# Asn-His

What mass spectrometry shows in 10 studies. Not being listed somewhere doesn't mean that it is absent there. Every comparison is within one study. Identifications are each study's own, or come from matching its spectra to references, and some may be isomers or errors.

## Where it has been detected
- feces (Homo sapiens): 2 studies
- intestinal contents (Acrossocheilus fasciatus): 1 study
- whole body (Anopheles coluzzii with Plasmodium falciparum): 1 study
- intestine (Ctenopharyngodon idella): 1 study
- jejunal contents (Gallus gallus): 1 study
- AGS cells (Homo sapiens): 1 study
- intestinal contents (Mus musculus): 1 study
- intestinal contents (Mus musculus with Escherichia coli): 1 study
- colon contents (Mus musculus): 1 study
- colon (Rattus norvegicus): 1 study